Gonadal sex and liver lipids in XY mice of the Four Core Genotypes model

In the Four Core Genotypes model, Sry is removed from the Y chromosome and placed on an autosome. This lets XY mice develop as either females with ovaries or males with testes. This comparison sets the livers of XY females against those of XY males, so the two groups differ in gonadal sex and hormones but share the same sex chromosomes.

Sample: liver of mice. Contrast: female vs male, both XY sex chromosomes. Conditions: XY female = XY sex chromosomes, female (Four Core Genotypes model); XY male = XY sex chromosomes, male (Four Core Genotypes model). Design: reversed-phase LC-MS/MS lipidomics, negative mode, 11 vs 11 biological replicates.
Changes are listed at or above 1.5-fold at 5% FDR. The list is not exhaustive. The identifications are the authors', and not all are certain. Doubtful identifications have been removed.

Of 179 compounds tested, 9 were higher and 15 lower in “XY female” than in “XY male”.

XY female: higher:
name,factor,replicates_agreeing
Cer 18:0;O2/18:0,6-fold,11/11
HexCer 18:1;O2/18:0,5.5-fold,11/11
Cer 18:1;O2/18:0,4.4-fold,11/11
SM 18:1;O2/18:0,2.3-fold,11/11
HexCer 18:1;O2/16:0,2.2-fold,11/11
Cer 18:0;O2/16:0,2.2-fold,11/11
HexCer 18:1;O2/23:0,1.9-fold,11/11
Cer 18:1;O2/16:0,1.5-fold,11/11
PC 16:0_18:0,1.5-fold,11/11

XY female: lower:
metabolite,factor,replicates_agreeing
Cer 18:1;O2/22:1,2.8-fold,11/11
Behenic acid,2.3-fold,11/11
FA 22:1,2-fold,11/11
PA 16:0_18:2,1.8-fold,11/11
Cer 18:1;O2/22:0,1.8-fold,11/11
LPI 18:2,1.7-fold,9/11
LPA 16:0,1.7-fold,11/11
PE 16:0_16:1,1.6-fold,10/11
PC 15:0_18:2,1.6-fold,11/11
PA 18:1_18:2,1.6-fold,11/11
SM 18:1;O2/22:0,1.6-fold,11/11
PI 16:0_18:2,1.6-fold,11/11
LPI 18:1,1.6-fold,10/11
LPE 20:3,1.5-fold,11/11
LPI 16:0,1.5-fold,9/11

Sphingolipids with an 18:0 acyl chain, including ceramides, hexosylceramides and sphingomyelin, are higher in XY females. Ceramides and sphingomyelin with 22-carbon chains, behenic acid and FA 22:1 are lower, which suggests a shift in ceramide acyl-chain length preference with gonadal sex. Several lysophosphatidylinositols are also lower in females.